Title: MLCL 58:9

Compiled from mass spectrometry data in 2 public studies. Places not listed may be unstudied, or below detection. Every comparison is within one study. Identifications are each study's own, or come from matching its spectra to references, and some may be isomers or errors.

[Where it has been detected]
gastrocnemius muscle (Mus musculus)  1 study
heart (Mus musculus)  1 study

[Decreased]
heart of mice | Taz knockout vs wild type, both on control chow | 2.6x (n=6)